**Positive-mode metabolites in plasma of Holstein dairy cows on the day of calving**

Holstein cows had blood drawn from the tail vein on the day of calving, and the plasma was profiled by untargeted reverse-phase LC-MS/MS in positive ion mode. These animals were the control group, fed a basal total mixed ration, in a trial testing prepartum chromium propionate, a trivalent chromium supplement given to support insulin action in transition cows.

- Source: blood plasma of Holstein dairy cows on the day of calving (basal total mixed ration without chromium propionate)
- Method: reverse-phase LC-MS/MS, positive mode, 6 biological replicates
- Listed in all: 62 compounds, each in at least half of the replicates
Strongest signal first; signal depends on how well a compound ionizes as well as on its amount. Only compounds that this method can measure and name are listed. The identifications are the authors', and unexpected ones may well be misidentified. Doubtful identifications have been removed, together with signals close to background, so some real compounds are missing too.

- Phenylalanine
- Creatine
- Valine
- Betaine
- Creatinine
- Methionine
- Proline
- Kynurenine
- Nicotinamide
- Isoleucine
- Glutamine
- Carnitine
- Pro-Leu
- Arginine
- Pyroglutamic acid
- Citrulline
- SDMA
- 1-Methylhistidine
- Glutamic acid
- Lysine
- Threonine
- Pantothenic acid
- N-Acetylornithine
- 3-Ureidopropionic acid
- Stachydrine
- Taurocholic acid
- Thymidine
- N6,N6,N6-Trimethyllysine
- 2-Hydroxybutyric acid
- 5-Hydroxyindoleacetic acid
- Cortisol
- Homoarginine
- Methionine sulfoxide
- Phenylacetylglutamine
- Indole-3-acetic acid
- N-Acetylaspartic acid
- Guanidoacetic acid
- Biliverdin
- gamma-Glu-Tyr
- N2,N2-Dimethylguanosine
- Cytidine
- 1-Methyladenosine
- gamma-Glu-Met
- Kynurenic acid
- Cortisone
- Methylimidazoleacetic acid
- Stearoyl ethanolamide
- Homocitrulline
- Ornithine
- Aspartic acid
- Nicotinuric acid
- 4-Pyridoxic acid
- N-Acetylneuraminic acid
- Palmitoylethanolamide
- N-Lactoyl-phenylalanine
- Progesterone
- Hypoxanthine
- Ala-Ala
- N4-Acetylcytidine
- Val-Phe
- Genistein
- Taurochenodeoxycholic acid

Amino acids dominate the list, led by phenylalanine and valine, together with creatine, creatinine and the osmolyte betaine, which is abundant in ruminant feeds. Steroid hormones including cortisol, cortisone and progesterone were detected, as expected around parturition, though untargeted signals are not a measure of their concentrations.